**Undecanoic acid**

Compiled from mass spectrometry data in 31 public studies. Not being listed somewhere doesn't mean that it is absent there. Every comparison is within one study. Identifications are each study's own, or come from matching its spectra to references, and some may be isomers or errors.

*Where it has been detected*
  blood plasma (Homo sapiens) | 6 studies
  feces (Homo sapiens) | 5 studies
  blood serum (Homo sapiens) | 4 studies
  breast milk (Homo sapiens) | 2 studies
  liver (Mus musculus) | 2 studies
  feces (Felis catus) | 1 study
  cecal contents (Gallus gallus) | 1 study
  saliva (Homo sapiens) | 1 study
  colostrum (Homo sapiens) | 1 study
  colon (Homo sapiens) | 1 study
  bronchial epithelial lining fluid (Homo sapiens) | 1 study
  nasal lavage fluid (Homo sapiens) | 1 study
  sputum (Homo sapiens) | 1 study
  H9 embryonic stem cells (Homo sapiens) | 1 study
  colon (Macaca fascicularis) | 1 study
  blood serum (Mus musculus) | 1 study
  feces (Mus musculus) | 1 study
  hepatocellular carcinoma (Mus musculus) | 1 study
  intestinal contents (Rattus norvegicus) | 1 study